Hippocampal metabolites in aged mice given the TrkB inhibitor K252a alongside umbilical cord MSC treatment before abdominal surgery

Eighteen-month-old male C57BL/6 mice underwent exploratory laparotomy under isoflurane anesthesia, a model of perioperative neurocognitive disorder. All received human umbilical cord-derived mesenchymal stem cells intravenously before surgery, and one group was also given K252a intraperitoneally. K252a is an alkaloid kinase inhibitor that blocks Trk receptors, including TrkB, the receptor for brain-derived neurotrophic factor. Hippocampi were collected 15 days after surgery and profiled by untargeted reverse-phase LC-MS in positive ion mode.

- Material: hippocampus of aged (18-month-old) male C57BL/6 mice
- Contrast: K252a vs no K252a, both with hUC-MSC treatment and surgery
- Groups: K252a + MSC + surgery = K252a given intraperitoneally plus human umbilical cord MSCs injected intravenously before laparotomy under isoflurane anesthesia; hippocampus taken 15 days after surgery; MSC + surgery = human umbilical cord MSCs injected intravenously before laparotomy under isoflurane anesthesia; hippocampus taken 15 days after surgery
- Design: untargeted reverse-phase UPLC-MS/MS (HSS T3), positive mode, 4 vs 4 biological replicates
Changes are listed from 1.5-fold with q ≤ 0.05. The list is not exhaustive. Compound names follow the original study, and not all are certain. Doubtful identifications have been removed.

Of 83 compounds compared, 1 was higher and none lower in “K252a + MSC + surgery” than in “MSC + surgery”.

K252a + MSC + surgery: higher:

| molecule | fold change | replicates agreeing |
| --- | --- | --- |
| CAR 10:0 | 1.6× | 4/4 |

Decanoylcarnitine (CAR 10:0) was 1.6-fold higher in mice given K252a. It is a medium-chain acylcarnitine, the form in which fatty acids are carried into mitochondria. K252a also inhibits other kinases, so the effect cannot be attributed to TrkB blockade alone.